# Biceps femoris muscle metabolites in Jinhua versus Landrace × Yorkshire pigs at 180 days (positive-mode LC-MS)

Biceps femoris muscle was collected at 180 days of age from Jinhua pigs, a Chinese local breed known for good meat quality and low muscle glycogen, and from lean-selected Landrace × Yorkshire crossbreds. Both groups were raised on the same diet and slaughtered after fasting. Muscle extracts were profiled by untargeted reverse-phase LC-MS in positive ion mode.

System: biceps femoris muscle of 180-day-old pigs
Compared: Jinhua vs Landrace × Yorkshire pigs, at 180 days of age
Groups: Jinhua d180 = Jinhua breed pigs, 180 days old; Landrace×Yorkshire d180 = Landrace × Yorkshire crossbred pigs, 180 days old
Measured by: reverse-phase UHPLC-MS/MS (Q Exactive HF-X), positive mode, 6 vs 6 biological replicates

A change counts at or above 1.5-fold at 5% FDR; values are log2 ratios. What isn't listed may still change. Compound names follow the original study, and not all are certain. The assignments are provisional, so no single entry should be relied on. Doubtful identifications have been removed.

Of 101 compounds tested, 1 was higher and 2 lower in “Jinhua d180” than in “Landrace×Yorkshire d180”.

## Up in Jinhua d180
LPC P-16:0  +1.4, 6/6 agree, q=0.04

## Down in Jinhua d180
N-Acetylcarnosine  -2.0, 6/6 agree, q=0.0009
N2-Acetylornithine  -1.3, 6/6 agree, q=0.04

N-acetylcarnosine, an acetylated form of the muscle dipeptide carnosine, and N2-acetylornithine are lower in Jinhua muscle, while a plasmalogen lysophosphatidylcholine is higher. The breeds differ in growth rate and fatness, so at the same age the animals are not matched for body size or maturity.